**Cer 41:0;O2**

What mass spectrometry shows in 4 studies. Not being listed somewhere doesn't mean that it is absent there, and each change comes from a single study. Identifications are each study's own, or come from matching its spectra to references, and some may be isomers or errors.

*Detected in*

young adult (Caenorhabditis elegans)	1 study
whole organism (Caenorhabditis elegans)	1 study
esophageal squamous cell carcinoma cells (Homo sapiens)	1 study
blood serum (Mus musculus)	1 study